== PS 38:5 ==

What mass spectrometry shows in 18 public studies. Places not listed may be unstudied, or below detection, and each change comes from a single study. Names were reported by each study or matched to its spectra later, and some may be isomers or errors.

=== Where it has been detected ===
  young adult (Caenorhabditis elegans) [1 study]
  CHO-K1 cells (Cricetulus griseus) [1 study]
  foreskin fibroblasts (Homo sapiens) [1 study]
  Huh7 cells (Homo sapiens) [1 study]
  skeletal muscle (Homo sapiens) [1 study]
  iPSC-derived brain organoids (Homo sapiens) [1 study]
  heart left ventricle (Homo sapiens) [1 study]
  HepG2 cells (Homo sapiens) [1 study]
  sperm (Mus musculus) [1 study]
  C2C12 cells (Mus musculus) [1 study]
  hepatocytes (Mus musculus) [1 study]
  heart (Mus musculus) [1 study]
  cerebral cortex (Mus musculus) [1 study]
  liver (Mus musculus) [1 study]
  ovary (Mytilus edulis) [1 study]
  testis (Mytilus edulis) [1 study]
  skeletal muscle satellite cells (Ovis aries) [1 study]

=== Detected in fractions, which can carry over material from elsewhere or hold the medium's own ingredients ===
  liver, microsomes (Gadus morhua) [1 study]
  hepatocytes, lipid droplets (Mus musculus) [1 study]

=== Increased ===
  Scd1 knockout vs wild type, both differentiated for 96 h — mouse C2C12 cells — 2.1× (n=3)
  Scd1 knockout vs wild type, both differentiated with 10 µM oleic acid — mouse C2C12 cells — 2.1× (n=3)

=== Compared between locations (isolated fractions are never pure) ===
  ovary vs testis — Mytilus edulis — 3.2× lower (n=43)